## Cyclo(Pro-Arg)

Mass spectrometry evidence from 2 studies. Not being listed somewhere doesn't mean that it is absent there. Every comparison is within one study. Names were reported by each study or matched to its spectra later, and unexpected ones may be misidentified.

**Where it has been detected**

* choanosome (Geodia barretti) [1 study]
* colon (Homo sapiens) [1 study]
* choanosome (Stryphnus fortis) [1 study]
* choanosome (Weberella bursa) [1 study]

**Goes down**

* deeper than 1000 m (Labrador Sea Water) vs shallower than 1000 m (Irminger Current) — choanosome of the deep-sea sponge Geodia barretti from the Davis Strait — 70x (n=5)